**Serum metabolites of C57BL/6 mice fed a high-fat diet versus standard chow (HILIC LC-MS, negative ion mode)**

Male C57BL/6 mice were fed either a standard chow diet or a high-fat diet for 12 weeks to induce nonalcoholic fatty liver disease. Serum was then collected after an overnight fast and profiled by untargeted HILIC LC-MS. The study asks how diet-driven changes in gut bacteria and their metabolites are reflected in circulating metabolites.

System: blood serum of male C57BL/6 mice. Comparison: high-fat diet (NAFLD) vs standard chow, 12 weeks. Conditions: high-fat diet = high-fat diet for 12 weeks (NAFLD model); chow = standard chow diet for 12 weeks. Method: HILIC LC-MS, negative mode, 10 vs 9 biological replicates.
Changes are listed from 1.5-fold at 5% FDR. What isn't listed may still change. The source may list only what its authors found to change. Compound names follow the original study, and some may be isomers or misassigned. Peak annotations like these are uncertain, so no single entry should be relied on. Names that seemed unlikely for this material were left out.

Of 40 compounds tested, 7 were higher and 16 lower in “high-fat diet” than in “chow”.

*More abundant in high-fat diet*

| compound | fold | replicates agreeing |
| --- | --- | --- |
| Cholic acid | 6.2x | 10/10 |
| Ribose | 3x | 9/10 |
| Adrenic acid | 1.9x | 10/10 |
| 2-Hydroxy-3-methylbutyric acid | 1.8x | 10/10 |
| 3-Hydroxydecanoic acid | 1.7x | 9/10 |
| 3-Hydroxydodecanoic acid | 1.6x | 9/10 |
| Pantothenic acid | 1.5x | 10/10 |

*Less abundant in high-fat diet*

| compound | fold | replicates agreeing |
| --- | --- | --- |
| Hippuric acid | 8.1x | 10/10 |
| 9,10-DiHOME | 4.3x | 10/10 |
| EPA | 3.9x | 10/10 |
| Indole-3-propionic acid | 3.6x | 9/10 |
| Salicylic acid | 3.5x | 10/10 |
| Erucic acid | 2.8x | 10/10 |
| FA 24:1 | 2.6x | 10/10 |
| N-Formylanthranilic acid | 2.1x | 10/10 |
| Indoxyl sulfate | 2.1x | 10/10 |
| Pristanic acid | 2x | 10/10 |
| 9,10-EpOME | 1.9x | 10/10 |
| Pentadecanoic acid | 1.8x | 10/10 |
| FA 20:1 | 1.7x | 10/10 |
| 13-HODE | 1.6x | 10/10 |
| Hexanoylglycine | 1.6x | 10/10 |
| Linoleic acid | 1.5x | 10/10 |

Several compounds that are lower on the high-fat diet come from plant food or gut bacteria. These include hippuric acid, indole-3-propionic acid, indoxyl sulfate and salicylic acid, so part of the contrast reflects the plant ingredients of chow and not only liver disease. Omega-3 EPA and linoleic acid are also lower, while cholic acid is higher.